Nitrogen metabolites and dipeptides in poplar xylem sap across ammonium and nitrate supply (positive ion mode)

Hybrid poplar (Populus × canescens, clone INRA 717-1B4) was grown in a greenhouse on ammonium or nitrate. For the final three weeks, the plants received 0.4, 2 or 8 mM of that nitrogen form. Xylem sap was collected from the cut stumps by root pressure. Pipecolic acid is a lysine-derived compound whose N-hydroxylated form signals systemic acquired resistance.

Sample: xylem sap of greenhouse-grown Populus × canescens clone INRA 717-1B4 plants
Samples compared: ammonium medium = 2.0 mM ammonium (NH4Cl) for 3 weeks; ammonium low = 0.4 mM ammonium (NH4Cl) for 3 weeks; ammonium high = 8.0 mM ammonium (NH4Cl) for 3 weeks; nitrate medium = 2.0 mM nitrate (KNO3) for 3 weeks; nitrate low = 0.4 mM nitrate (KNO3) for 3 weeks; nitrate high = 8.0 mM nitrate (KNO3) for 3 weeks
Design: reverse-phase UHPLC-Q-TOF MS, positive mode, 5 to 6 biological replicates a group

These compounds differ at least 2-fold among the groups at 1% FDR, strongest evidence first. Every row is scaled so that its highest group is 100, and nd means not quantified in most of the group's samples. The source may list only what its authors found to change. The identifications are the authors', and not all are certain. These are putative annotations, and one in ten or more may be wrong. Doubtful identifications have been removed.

| compound | ammonium medium | ammonium low | ammonium high | nitrate medium | nitrate low | nitrate high |
| --- | --- | --- | --- | --- | --- | --- |
| Pipecolic acid | 36 | 26 | 100 | 14 | 10 | 16 |
| Dihydroxybenzoic acid glucoside | 29 | 100 | 8 | 30 | 84 | 8 |
| Guanine | 72 | 19 | 100 | 70 | 15 | 86 |
| Val-Phe | 24 | 42 | 100 | 16 | 30 | 23 |
| Ile-Ile | 22 | 34 | 100 | 15 | 26 | 20 |
| Ile-Phe | 25 | 31 | 100 | 16 | 27 | 25 |
| Ile-Val | 37 | 84 | 100 | 37 | 57 | 27 |

Pipecolic acid is highest in sap from plants on 8 mM ammonium, as are the dipeptides Val-Phe, Ile-Ile and Ile-Phe, and Ile-Val less sharply. Dihydroxybenzoic acid glucoside instead peaks under the lowest supply of either nitrogen form.